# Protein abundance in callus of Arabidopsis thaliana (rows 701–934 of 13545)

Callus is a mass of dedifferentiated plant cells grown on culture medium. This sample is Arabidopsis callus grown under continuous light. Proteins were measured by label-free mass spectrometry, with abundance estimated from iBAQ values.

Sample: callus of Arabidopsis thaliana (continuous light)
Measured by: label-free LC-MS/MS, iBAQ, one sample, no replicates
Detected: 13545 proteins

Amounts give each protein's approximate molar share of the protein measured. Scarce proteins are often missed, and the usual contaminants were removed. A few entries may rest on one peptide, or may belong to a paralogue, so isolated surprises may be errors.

{"rank": 701, "gene": "IMPA1", "protein_name": "Importin subunit alpha-1", "share (ppm)": 310}
{"rank": 702, "gene": "MSI4", "protein_name": "WD-40 repeat-containing protein MSI4", "share (ppm)": 310}
{"rank": 703, "gene": "PKP1", "protein_name": "Plastidial pyruvate kinase 1, chloroplastic", "share (ppm)": 310}
{"rank": 704, "gene": "At1g63660", "protein_name": "GMP synthase [glutamine-hydrolyzing]", "share (ppm)": 310}
{"rank": 705, "gene": "At5g09550", "protein_name": "Guanosine nucleotide diphosphate dissociation inhibitor At5g09550", "share (ppm)": 310}
{"rank": 706, "gene": "GH3.15", "protein_name": "Indole-3-acetic acid-amido synthetase GH3.15", "share (ppm)": 310}
{"rank": 707, "gene": "PYRD", "protein_name": "Dihydroorotate dehydrogenase (quinone), mitochondrial", "share (ppm)": 310}
{"rank": 708, "gene": "CSD2", "protein_name": "Superoxide dismutase [Cu-Zn] 2, chloroplastic", "share (ppm)": 310}
{"rank": 709, "gene": "NAD-ME2", "protein_name": "NAD-dependent malic enzyme 2, mitochondrial", "share (ppm)": 310}
{"rank": 710, "gene": "STR1", "protein_name": "Thiosulfate/3-mercaptopyruvate sulfurtransferase 1, mitochondrial", "share (ppm)": 310}
{"rank": 711, "gene": "AT1G70770", "protein_name": "", "share (ppm)": 310}
{"rank": 712, "gene": "At4g29680", "protein_name": "Alkaline-phosphatase-like family protein", "share (ppm)": 310}
{"rank": 713, "gene": "PMM", "protein_name": "Phosphomannomutase", "share (ppm)": 310}
{"rank": 714, "gene": "MOD1", "protein_name": "Enoyl-[acyl-carrier-protein] reductase [NADH], chloroplastic", "share (ppm)": 310}
{"rank": 715, "gene": "KAB1", "protein_name": "Probable voltage-gated potassium channel subunit beta", "share (ppm)": 310}
{"rank": 716, "gene": "AMC4", "protein_name": "Metacaspase-4", "share (ppm)": 310}
{"rank": 717, "gene": "AT5G41970", "protein_name": "", "share (ppm)": 310}
{"rank": 718, "gene": "ALDH5F1", "protein_name": "Succinate-semialdehyde dehydrogenase, mitochondrial", "share (ppm)": 310}
{"rank": 719, "gene": "Mge2", "protein_name": "GrpE protein homolog 2, mitochondrial", "share (ppm)": 310}
{"rank": 720, "gene": "At1g51650", "protein_name": "ATP synthase subunit epsilon, mitochondrial", "share (ppm)": 310}
{"rank": 721, "gene": "At2g41810", "protein_name": "(thale cress) hypothetical protein", "share (ppm)": 300}
{"rank": 722, "gene": "GAMMACA1", "protein_name": "Gamma carbonic anhydrase 1, mitochondrial", "share (ppm)": 300}
{"rank": 723, "gene": "PRS4", "protein_name": "Ribose-phosphate pyrophosphokinase 4", "share (ppm)": 300}
{"rank": 724, "gene": "PPC1", "protein_name": "Phosphoenolpyruvate carboxylase 1", "share (ppm)": 300}
{"rank": 725, "gene": "PHOS34", "protein_name": "Universal stress protein PHOS34", "share (ppm)": 300}
{"rank": 726, "gene": "CARB", "protein_name": "Carbamoyl phosphate synthase arginine-specific large chain, chloroplastic", "share (ppm)": 300}
{"rank": 727, "gene": "SSU3", "protein_name": "3-isopropylmalate dehydratase small subunit 3", "share (ppm)": 300}
{"rank": 728, "gene": "GLN1-1", "protein_name": "Glutamine synthetase cytosolic isozyme 1-1", "share (ppm)": 300}
{"rank": 729, "gene": "RGP1", "protein_name": "UDP-arabinopyranose mutase 1", "share (ppm)": 300}
{"rank": 730, "gene": "PYRE-F", "protein_name": "Uridine 5'-monophosphate synthase", "share (ppm)": 300}
{"rank": 731, "gene": "MAP2B", "protein_name": "Methionine aminopeptidase 2B", "share (ppm)": 300}
{"rank": 732, "gene": "AT3G61820", "protein_name": "", "share (ppm)": 300}
{"rank": 733, "gene": "RGP5", "protein_name": "Probable UDP-arabinopyranose mutase 5", "share (ppm)": 300}
{"rank": 734, "gene": "PGI1", "protein_name": "Glucose-6-phosphate isomerase 1, chloroplastic", "share (ppm)": 300}
{"rank": 735, "gene": "UBA1", "protein_name": "Ubiquitin-activating enzyme E1 1", "share (ppm)": 300}
{"rank": 736, "gene": "RPS12C", "protein_name": "Small ribosomal subunit protein eS12y", "share (ppm)": 300}
{"rank": 737, "gene": "At4g34450", "protein_name": "Coatomer subunit gamma", "share (ppm)": 300}
{"rank": 738, "gene": "IVD", "protein_name": "Isovaleryl-CoA dehydrogenase, mitochondrial", "share (ppm)": 300}
{"rank": 739, "gene": "RPN12A", "protein_name": "26S proteasome non-ATPase regulatory subunit 8 homolog A", "share (ppm)": 300}
{"rank": 740, "gene": "LPD2", "protein_name": "Dihydrolipoyl dehydrogenase 2, chloroplastic", "share (ppm)": 300}
{"rank": 741, "gene": "OASC", "protein_name": "Cysteine synthase, mitochondrial", "share (ppm)": 290}
{"rank": 742, "gene": "NAD9", "protein_name": "NADH dehydrogenase [ubiquinone] iron-sulfur protein 3", "share (ppm)": 290}
{"rank": 743, "gene": "AT5G08060", "protein_name": "", "share (ppm)": 290}
{"rank": 744, "gene": "GNAT8", "protein_name": "GCN5-related N-acetyltransferase 8", "share (ppm)": 290}
{"rank": 745, "gene": "CPN60B1", "protein_name": "Chaperonin 60 subunit beta 1, chloroplastic", "share (ppm)": 290}
{"rank": 746, "gene": "ACT2", "protein_name": "Actin-2", "share (ppm)": 290}
{"rank": 747, "gene": "MORF8", "protein_name": "Multiple organellar RNA editing factor 8, chloroplastic/mitochondrial", "share (ppm)": 290}
{"rank": 748, "gene": "GDH1", "protein_name": "Glutamate dehydrogenase 1", "share (ppm)": 290}
{"rank": 749, "gene": "GASA14", "protein_name": "Gibberellin-regulated protein 14", "share (ppm)": 290}
{"rank": 750, "gene": "TIF3K1", "protein_name": "Eukaryotic translation initiation factor 3 subunit K", "share (ppm)": 290}
{"rank": 751, "gene": "At5g11770", "protein_name": "NADH dehydrogenase [ubiquinone] iron-sulfur protein 7, mitochondrial", "share (ppm)": 290}
{"rank": 752, "gene": "At1g47710", "protein_name": "Serpin-ZX", "share (ppm)": 290}
{"rank": 753, "gene": "RPS3A", "protein_name": "Small ribosomal subunit protein uS3z", "share (ppm)": 290}
{"rank": 754, "gene": "At5g04885", "protein_name": "Uncharacterized protein At5g04885", "share (ppm)": 290}
{"rank": 755, "gene": "RPT2A", "protein_name": "26S proteasome regulatory subunit 4 homolog A", "share (ppm)": 290}
{"rank": 756, "gene": "MSI1", "protein_name": "Histone-binding protein MSI1", "share (ppm)": 290}
{"rank": 757, "gene": "NRS/ER", "protein_name": "Bifunctional dTDP-4-dehydrorhamnose 3,5-epimerase/dTDP-4-dehydrorhamnose reductase", "share (ppm)": 290}
{"rank": 758, "gene": "At1g14210", "protein_name": "Uncharacterized protein", "share (ppm)": 290}
{"rank": 759, "gene": "TSBtype2", "protein_name": "", "share (ppm)": 290}
{"rank": 760, "gene": "LYM2", "protein_name": "LysM domain-containing GPI-anchored protein 2", "share (ppm)": 280}
{"rank": 761, "gene": "At1g74010", "protein_name": "strictosidine synthase", "share (ppm)": 280}
{"rank": 762, "gene": "THA2", "protein_name": "Probable low-specificity L-threonine aldolase 2", "share (ppm)": 280}
{"rank": 763, "gene": "RPN8A", "protein_name": "26S proteasome non-ATPase regulatory subunit 7 homolog A", "share (ppm)": 280}
{"rank": 764, "gene": "PTP1", "protein_name": "Protein-tyrosine-phosphatase PTP1", "share (ppm)": 280}
{"rank": 765, "gene": "CYOP", "protein_name": "Probable cytosolic oligopeptidase A", "share (ppm)": 280}
{"rank": 766, "gene": "AT1G29250", "protein_name": "", "share (ppm)": 280}
{"rank": 767, "gene": "ARL8A", "protein_name": "ADP-ribosylation factor-like protein 8a", "share (ppm)": 280}
{"rank": 768, "gene": "RABE1C", "protein_name": "Ras-related protein RABE1c", "share (ppm)": 280}
{"rank": 769, "gene": "VEP1", "protein_name": "3-oxo-Delta(4,5)-steroid 5-beta-reductase", "share (ppm)": 280}
{"rank": 770, "gene": "FKBP15-1", "protein_name": "Peptidyl-prolyl cis-trans isomerase FKBP15-1", "share (ppm)": 280}
{"rank": 771, "gene": "TIF3C1", "protein_name": "Eukaryotic translation initiation factor 3 subunit C", "share (ppm)": 280}
{"rank": 772, "gene": "GPX6", "protein_name": "Probable phospholipid hydroperoxide glutathione peroxidase 6, mitochondrial", "share (ppm)": 280}
{"rank": 773, "gene": "RBP45C", "protein_name": "Polyadenylate-binding protein RBP45C", "share (ppm)": 280}
{"rank": 774, "gene": "ALY2", "protein_name": "THO complex subunit 4B", "share (ppm)": 280}
{"rank": 775, "gene": "MIRO1", "protein_name": "Mitochondrial Rho GTPase 1", "share (ppm)": 280}
{"rank": 776, "gene": "At1g18070", "protein_name": "T10F20.8 protein", "share (ppm)": 280}
{"rank": 777, "gene": "At5g05010", "protein_name": "Coatomer subunit delta", "share (ppm)": 280}
{"rank": 778, "gene": "TMN9", "protein_name": "Transmembrane 9 superfamily member 9", "share (ppm)": 280}
{"rank": 779, "gene": "At1g09740", "protein_name": "(thale cress) hypothetical protein", "share (ppm)": 280}
{"rank": 780, "gene": "At1g62020", "protein_name": "Coatomer subunit alpha-1", "share (ppm)": 280}
{"rank": 781, "gene": "DSK2B", "protein_name": "Ubiquitin domain-containing protein DSK2b", "share (ppm)": 280}
{"rank": 782, "gene": "AIG2B", "protein_name": "Protein AIG2 B", "share (ppm)": 280}
{"rank": 783, "gene": "TIF3B1", "protein_name": "Eukaryotic translation initiation factor 3 subunit B", "share (ppm)": 280}
{"rank": 784, "gene": "At1g10590", "protein_name": "At1g10590/F20B24_1", "share (ppm)": 280}
{"rank": 785, "gene": "UBC2", "protein_name": "Ubiquitin-conjugating enzyme E2 2", "share (ppm)": 280}
{"rank": 786, "gene": "AXS2", "protein_name": "UDP-D-apiose/UDP-D-xylose synthase 2", "share (ppm)": 280}
{"rank": 787, "gene": "UGT87A2", "protein_name": "UDP-glycosyltransferase 87A2", "share (ppm)": 270}
{"rank": 788, "gene": "RSZ21", "protein_name": "Serine/arginine-rich splicing factor RSZ21", "share (ppm)": 270}
{"rank": 789, "gene": "DRT102", "protein_name": "DNA damage-repair/toleration protein DRT102", "share (ppm)": 270}
{"rank": 790, "gene": "AT3G07480", "protein_name": "", "share (ppm)": 270}
{"rank": 791, "gene": "ANN2", "protein_name": "Annexin D2", "share (ppm)": 270}
{"rank": 792, "gene": "CSP1", "protein_name": "Cold shock protein 1", "share (ppm)": 270}
{"rank": 793, "gene": "At4g19720", "protein_name": "Glycosyl hydrolase family protein with chitinase insertion domain-containing protein", "share (ppm)": 270}
{"rank": 794, "gene": "RPL14A", "protein_name": "Large ribosomal subunit protein eL14z", "share (ppm)": 270}
{"rank": 795, "gene": "EIF6-2", "protein_name": "Eukaryotic translation initiation factor 6-2", "share (ppm)": 270}
{"rank": 796, "gene": "TSA1", "protein_name": "Tryptophan synthase alpha chain, chloroplastic", "share (ppm)": 270}
{"rank": 797, "gene": "PAE7", "protein_name": "Pectin acetylesterase 7", "share (ppm)": 270}
{"rank": 798, "gene": "At2g35040", "protein_name": "MGS-like domain-containing protein", "share (ppm)": 270}
{"rank": 799, "gene": "FAX2", "protein_name": "Protein FATTY ACID EXPORT 2, chloroplastic", "share (ppm)": 270}
{"rank": 800, "gene": "At2g19940", "protein_name": "Probable N-acetyl-gamma-glutamyl-phosphate reductase, chloroplastic", "share (ppm)": 270}
{"rank": 801, "gene": "At1g43910", "protein_name": "AAA-ATPase At1g43910", "share (ppm)": 270}
{"rank": 802, "gene": "EMB2360", "protein_name": "Glutathione reductase, chloroplastic", "share (ppm)": 270}
{"rank": 803, "gene": "At2g33410", "protein_name": "RRM domain-containing protein", "share (ppm)": 270}
{"rank": 804, "gene": "At2g03510", "protein_name": "Expressed protein", "share (ppm)": 270}
{"rank": 805, "gene": "GRF2", "protein_name": "14-3-3-like protein GF14 omega", "share (ppm)": 270}
{"rank": 806, "gene": "At1g19130", "protein_name": "RmlC-like jelly roll fold protein", "share (ppm)": 270}
{"rank": 807, "gene": "PDIL2-3", "protein_name": "Protein disulfide-isomerase 2-3", "share (ppm)": 270}
{"rank": 808, "gene": "PIP1-3", "protein_name": "Aquaporin PIP1-3", "share (ppm)": 270}
{"rank": 809, "gene": "At5g14590", "protein_name": "Isocitrate dehydrogenase [NADP], chloroplastic/mitochondrial", "share (ppm)": 270}
{"rank": 810, "gene": "HISN4", "protein_name": "Imidazole glycerol phosphate synthase hisHF, chloroplastic", "share (ppm)": 270}
{"rank": 811, "gene": "At2g37690", "protein_name": "phosphoribosylaminoimidazole carboxylase", "share (ppm)": 270}
{"rank": 812, "gene": "ATTI4", "protein_name": "Defensin-like protein 196", "share (ppm)": 270}
{"rank": 813, "gene": "DIM", "protein_name": "Delta(24)-sterol reductase", "share (ppm)": 270}
{"rank": 814, "gene": "DDI1", "protein_name": "Protein DNA-DAMAGE INDUCIBLE 1", "share (ppm)": 260}
{"rank": 815, "gene": "HXK1", "protein_name": "Hexokinase-1", "share (ppm)": 260}
{"rank": 816, "gene": "NSP1", "protein_name": "Thiohydroximate-O-sulfate sulfur/sulfate-lyase (nitrile-forming) NSP1", "share (ppm)": 260}
{"rank": 817, "gene": "NAD-ME1", "protein_name": "NAD-dependent malic enzyme 1, mitochondrial", "share (ppm)": 260}
{"rank": 818, "gene": "UBP14", "protein_name": "Ubiquitin carboxyl-terminal hydrolase 14", "share (ppm)": 260}
{"rank": 819, "gene": "ABCF1", "protein_name": "ABC transporter F family member 1", "share (ppm)": 260}
{"rank": 820, "gene": "UBP1C", "protein_name": "Oligouridylate-binding protein 1C", "share (ppm)": 260}
{"rank": 821, "gene": "RPL18B", "protein_name": "Large ribosomal subunit protein eL18y", "share (ppm)": 260}
{"rank": 822, "gene": "UGT76B1", "protein_name": "UDP-glycosyltransferase 76B1", "share (ppm)": 260}
{"rank": 823, "gene": "FUM1", "protein_name": "Fumarate hydratase 1, mitochondrial", "share (ppm)": 260}
{"rank": 824, "gene": "HS1", "protein_name": "Stress-response A/B barrel domain-containing protein HS1", "share (ppm)": 260}
{"rank": 825, "gene": "At3g01130", "protein_name": "ATP synthase E chain", "share (ppm)": 260}
{"rank": 826, "gene": "HOP2", "protein_name": "Hsp70-Hsp90 organizing protein 2", "share (ppm)": 260}
{"rank": 827, "gene": "DIR20", "protein_name": "Dirigent protein 20", "share (ppm)": 260}
{"rank": 828, "gene": "At1g08110", "protein_name": "Lactoylglutathione lyase", "share (ppm)": 260}
{"rank": 829, "gene": "EIF2B", "protein_name": "Eukaryotic translation initiation factor 2 subunit beta", "share (ppm)": 260}
{"rank": 830, "gene": "PAB4", "protein_name": "Polyadenylate-binding protein 4", "share (ppm)": 260}
{"rank": 831, "gene": "PURA", "protein_name": "Adenylosuccinate synthetase, chloroplastic", "share (ppm)": 260}
{"rank": 832, "gene": "RBG3", "protein_name": "Glycine-rich RNA-binding protein 3, mitochondrial", "share (ppm)": 260}
{"rank": 833, "gene": "At3g17160", "protein_name": "At3g17160", "share (ppm)": 260}
{"rank": 834, "gene": "ACX1", "protein_name": "Peroxisomal acyl-coenzyme A oxidase 1", "share (ppm)": 260}
{"rank": 835, "gene": "At4g13360", "protein_name": "3-hydroxyisobutyryl-CoA hydrolase-like protein 3, mitochondrial", "share (ppm)": 260}
{"rank": 836, "gene": "GDPDL4", "protein_name": "Glycerophosphodiester phosphodiesterase GDPDL4", "share (ppm)": 260}
{"rank": 837, "gene": "At3g03100", "protein_name": "Probable NADH dehydrogenase [ubiquinone] 1 alpha subcomplex subunit 12", "share (ppm)": 260}
{"rank": 838, "gene": "LTA3", "protein_name": "Dihydrolipoyllysine-residue acetyltransferase component 1 of pyruvate dehydrogenase complex, mitochondrial", "share (ppm)": 260}
{"rank": 839, "gene": "UGE1", "protein_name": "Bifunctional UDP-glucose 4-epimerase and UDP-xylose 4-epimerase 1", "share (ppm)": 260}
{"rank": 840, "gene": "MUR1", "protein_name": "GDP-mannose 4,6 dehydratase 2", "share (ppm)": 250}
{"rank": 841, "gene": "At1g09620", "protein_name": "Leucine--tRNA ligase, cytoplasmic", "share (ppm)": 250}
{"rank": 842, "gene": "At1g14890", "protein_name": "Plant invertase/pectin methylesterase inhibitor superfamily protein", "share (ppm)": 250}
{"rank": 843, "gene": "SBP1", "protein_name": "Selenium-binding protein 1", "share (ppm)": 250}
{"rank": 844, "gene": "SKU5", "protein_name": "Monocopper oxidase-like protein SKU5", "share (ppm)": 250}
{"rank": 845, "gene": "TOM40-1", "protein_name": "Mitochondrial import receptor subunit TOM40-1", "share (ppm)": 250}
{"rank": 846, "gene": "CYT1", "protein_name": "Mannose-1-phosphate guanylyltransferase 1", "share (ppm)": 250}
{"rank": 847, "gene": "RER4", "protein_name": "Protein RETICULATA-RELATED 4, chloroplastic", "share (ppm)": 250}
{"rank": 848, "gene": "At1g16350", "protein_name": "Inosine-5'-monophosphate dehydrogenase 2", "share (ppm)": 250}
{"rank": 849, "gene": "ADF3", "protein_name": "Actin-depolymerizing factor 3", "share (ppm)": 250}
{"rank": 850, "gene": "IGMT5", "protein_name": "Indole glucosinolate O-methyltransferase 5", "share (ppm)": 250}
{"rank": 851, "gene": "CLC2", "protein_name": "Clathrin light chain 2", "share (ppm)": 250}
{"rank": 852, "gene": "AT5G63620", "protein_name": "", "share (ppm)": 250}
{"rank": 853, "gene": "FRO1", "protein_name": "NADH dehydrogenase [ubiquinone] iron-sulfur protein 4, mitochondrial", "share (ppm)": 250}
{"rank": 854, "gene": "At2g20940", "protein_name": "DUF1279 domain-containing protein", "share (ppm)": 250}
{"rank": 855, "gene": "APP1", "protein_name": "Aminopeptidase P1", "share (ppm)": 250}
{"rank": 856, "gene": "RBG4", "protein_name": "Glycine-rich RNA-binding protein 4, mitochondrial", "share (ppm)": 250}
{"rank": 857, "gene": "ACLB-2", "protein_name": "ATP-citrate synthase beta chain protein 2", "share (ppm)": 250}
{"rank": 858, "gene": "CYCLASE1", "protein_name": "Cyclase-like protein 1", "share (ppm)": 250}
{"rank": 859, "gene": "ARP7", "protein_name": "Actin-related protein 7", "share (ppm)": 250}
{"rank": 860, "gene": "At4g02360", "protein_name": "T14P8.17", "share (ppm)": 250}
{"rank": 861, "gene": "TPL", "protein_name": "Protein TOPLESS", "share (ppm)": 250}
{"rank": 862, "gene": "RICE1", "protein_name": "Protein RISC-INTERACTING CLEARING 3'-5' EXORIBONUCLEASE 1", "share (ppm)": 250}
{"rank": 863, "gene": "GDCST", "protein_name": "Aminomethyltransferase, mitochondrial", "share (ppm)": 250}
{"rank": 864, "gene": "SPDSYN2", "protein_name": "Spermidine synthase 2", "share (ppm)": 250}
{"rank": 865, "gene": "At1g60710", "protein_name": "Probable aldo-keto reductase 4", "share (ppm)": 250}
{"rank": 866, "gene": "PMDH1", "protein_name": "Malate dehydrogenase 1, peroxisomal", "share (ppm)": 250}
{"rank": 867, "gene": "TSB2", "protein_name": "Tryptophan synthase beta chain 2, chloroplastic", "share (ppm)": 250}
{"rank": 868, "gene": "HIR2", "protein_name": "Hypersensitive-induced response protein 2", "share (ppm)": 250}
{"rank": 869, "gene": "CIB22", "protein_name": "NADH dehydrogenase [ubiquinone] 1 beta subcomplex subunit 9", "share (ppm)": 250}
{"rank": 870, "gene": "At2g43780", "protein_name": "At2g43780/F18O19.11", "share (ppm)": 250}
{"rank": 871, "gene": "At3g12130", "protein_name": "Zinc finger CCCH domain-containing protein 36", "share (ppm)": 250}
{"rank": 872, "gene": "At5g12940", "protein_name": "Leucine-rich repeat-containing N-terminal plant-type domain-containing protein", "share (ppm)": 250}
{"rank": 873, "gene": "MSBP1", "protein_name": "Membrane steroid-binding protein 1", "share (ppm)": 250}
{"rank": 874, "gene": "CLO", "protein_name": "110 kDa U5 small nuclear ribonucleoprotein component CLO", "share (ppm)": 240}
{"rank": 875, "gene": "PCK2", "protein_name": "Phosphoenolpyruvate carboxykinase (ATP) 2", "share (ppm)": 240}
{"rank": 876, "gene": "EXPA9", "protein_name": "Expansin-A9", "share (ppm)": 240}
{"rank": 877, "gene": "DHAR2", "protein_name": "Glutathione S-transferase DHAR2", "share (ppm)": 240}
{"rank": 878, "gene": "RPS25E", "protein_name": "Small ribosomal subunit protein eS25w", "share (ppm)": 240}
{"rank": 879, "gene": "ARP4", "protein_name": "Actin-related protein 4", "share (ppm)": 240}
{"rank": 880, "gene": "At3g23450", "protein_name": "Uncharacterized protein At3g23450", "share (ppm)": 240}
{"rank": 881, "gene": "PYR4", "protein_name": "Dihydroorotase, mitochondrial", "share (ppm)": 240}
{"rank": 882, "gene": "At3g22850", "protein_name": "(thale cress) hypothetical protein", "share (ppm)": 240}
{"rank": 883, "gene": "TUFA", "protein_name": "Elongation factor Tu, chloroplastic", "share (ppm)": 240}
{"rank": 884, "gene": "SCPL29", "protein_name": "Serine carboxypeptidase-like 29", "share (ppm)": 240}
{"rank": 885, "gene": "ASPG1", "protein_name": "Protein ASPARTIC PROTEASE IN GUARD CELL 1", "share (ppm)": 240}
{"rank": 886, "gene": "VHA-G1", "protein_name": "V-type proton ATPase subunit G1", "share (ppm)": 240}
{"rank": 887, "gene": "GH3.2", "protein_name": "Indole-3-acetic acid-amido synthetase GH3.2", "share (ppm)": 240}
{"rank": 888, "gene": "UBP6", "protein_name": "Ubiquitin carboxyl-terminal hydrolase 6", "share (ppm)": 240}
{"rank": 889, "gene": "TOM20-2", "protein_name": "Mitochondrial import receptor subunit TOM20-2", "share (ppm)": 240}
{"rank": 890, "gene": "PFP-BETA1", "protein_name": "Pyrophosphate--fructose 6-phosphate 1-phosphotransferase subunit beta 1", "share (ppm)": 240}
{"rank": 891, "gene": "PBP2", "protein_name": "PYK10-binding protein 2", "share (ppm)": 240}
{"rank": 892, "gene": "MAGO", "protein_name": "Protein mago nashi homolog", "share (ppm)": 240}
{"rank": 893, "gene": "GRF6", "protein_name": "14-3-3-like protein G-BOX factor 14 lambda", "share (ppm)": 240}
{"rank": 894, "gene": "AT5G59613", "protein_name": "", "share (ppm)": 240}
{"rank": 895, "gene": "RH38", "protein_name": "DEAD-box ATP-dependent RNA helicase 38", "share (ppm)": 240}
{"rank": 896, "gene": "LSM2", "protein_name": "Sm-like protein LSM2", "share (ppm)": 240}
{"rank": 897, "gene": "LTA2", "protein_name": "Dihydrolipoyllysine-residue acetyltransferase component 4 of pyruvate dehydrogenase complex, chloroplastic", "share (ppm)": 240}
{"rank": 898, "gene": "ALY4", "protein_name": "THO complex subunit 4D", "share (ppm)": 240}
{"rank": 899, "gene": "AGT2", "protein_name": "Alanine--glyoxylate aminotransferase 2 homolog 1, mitochondrial", "share (ppm)": 240}
{"rank": 900, "gene": "COX5B-1", "protein_name": "Cytochrome c oxidase subunit 5b-1, mitochondrial", "share (ppm)": 240}
{"rank": 901, "gene": "At3g60450", "protein_name": "Phosphoglycerate mutase family protein", "share (ppm)": 240}
{"rank": 902, "gene": "UBC36", "protein_name": "Ubiquitin-conjugating enzyme E2 36", "share (ppm)": 240}
{"rank": 903, "gene": "At1g06550", "protein_name": "3-hydroxyisobutyryl-CoA hydrolase-like protein 5", "share (ppm)": 240}
{"rank": 904, "gene": "PER2", "protein_name": "", "share (ppm)": 240}
{"rank": 905, "gene": "RANBP1C", "protein_name": "Ran-binding protein 1 homolog c", "share (ppm)": 240}
{"rank": 906, "gene": "FLK", "protein_name": "Flowering locus K homology domain", "share (ppm)": 240}
{"rank": 907, "gene": "QPT", "protein_name": "Nicotinate-nucleotide pyrophosphorylase [carboxylating], chloroplastic", "share (ppm)": 240}
{"rank": 908, "gene": "SDH", "protein_name": "Sorbitol dehydrogenase", "share (ppm)": 240}
{"rank": 909, "gene": "SSL10", "protein_name": "Protein STRICTOSIDINE SYNTHASE-LIKE 10", "share (ppm)": 240}
{"rank": 910, "gene": "SPR1", "protein_name": "Protein SPIRAL1", "share (ppm)": 230}
{"rank": 911, "gene": "NUDT3", "protein_name": "Nudix hydrolase 3", "share (ppm)": 230}
{"rank": 912, "gene": "At1g77670", "protein_name": "At1g77670", "share (ppm)": 230}
{"rank": 913, "gene": "At4g00585", "protein_name": "Transmembrane protein", "share (ppm)": 230}
{"rank": 914, "gene": "CBR1", "protein_name": "NADH--cytochrome b5 reductase 1", "share (ppm)": 230}
{"rank": 915, "gene": "atpB", "protein_name": "ATP synthase subunit beta, chloroplastic", "share (ppm)": 230}
{"rank": 916, "gene": "CYCLASE3", "protein_name": "Cyclase-like protein 3", "share (ppm)": 230}
{"rank": 917, "gene": "At2g45300", "protein_name": "3-phosphoshikimate 1-carboxyvinyltransferase, chloroplastic", "share (ppm)": 230}
{"rank": 918, "gene": "DHS1", "protein_name": "Phospho-2-dehydro-3-deoxyheptonate aldolase 1, chloroplastic", "share (ppm)": 230}
{"rank": 919, "gene": "At1g60420", "protein_name": "Probable nucleoredoxin 1", "share (ppm)": 230}
{"rank": 920, "gene": "MTHFR1", "protein_name": "Methylenetetrahydrofolate reductase (NADH) 1", "share (ppm)": 230}
{"rank": 921, "gene": "At5g57330", "protein_name": "glucose-6-phosphate 1-epimerase", "share (ppm)": 230}
{"rank": 922, "gene": "SHM2", "protein_name": "Serine hydroxymethyltransferase 2, mitochondrial", "share (ppm)": 230}
{"rank": 923, "gene": "GLDH", "protein_name": "L-galactono-1,4-lactone dehydrogenase, mitochondrial", "share (ppm)": 230}
{"rank": 924, "gene": "At5g27470", "protein_name": "Serine--tRNA ligase, cytoplasmic", "share (ppm)": 230}
{"rank": 925, "gene": "At1g20050", "protein_name": "Probable 3-beta-hydroxysteroid-Delta(8),Delta(7)-isomerase", "share (ppm)": 230}
{"rank": 926, "gene": "RPN7", "protein_name": "26S proteasome non-ATPase regulatory subunit 6 homolog", "share (ppm)": 230}
{"rank": 927, "gene": "MIC60", "protein_name": "MICOS complex subunit MIC60, mitochondrial", "share (ppm)": 230}
{"rank": 928, "gene": "PFK5", "protein_name": "ATP-dependent 6-phosphofructokinase 5, chloroplastic", "share (ppm)": 230}
{"rank": 929, "gene": "At1g51060", "protein_name": "Probable histone H2A.1", "share (ppm)": 230}
{"rank": 930, "gene": "MPC3", "protein_name": "Mitochondrial pyruvate carrier 3", "share (ppm)": 230}
{"rank": 931, "gene": "TIF3A1", "protein_name": "Eukaryotic translation initiation factor 3 subunit A", "share (ppm)": 230}
{"rank": 932, "gene": "At5g10160", "protein_name": "3-hydroxyacyl-[acyl-carrier-protein] dehydratase", "share (ppm)": 230}
{"rank": 933, "gene": "RPL35B", "protein_name": "Large ribosomal subunit protein uL29y", "share (ppm)": 230}
{"rank": 934, "gene": "PABN1", "protein_name": "Polyadenylate-binding protein 1", "share (ppm)": 230}